PG 38:5

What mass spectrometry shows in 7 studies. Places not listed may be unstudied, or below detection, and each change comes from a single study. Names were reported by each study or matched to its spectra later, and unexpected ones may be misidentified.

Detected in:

- Huh7 cells (Homo sapiens)	1 study
- heart left ventricle (Homo sapiens)	1 study
- gastrocnemius muscle (Mus musculus)	1 study
- heart (Mus musculus)	1 study
- brown adipose tissue (Mus musculus)	1 study
- liver (Mus musculus)	1 study
- oocytes (Sus scrofa)	1 study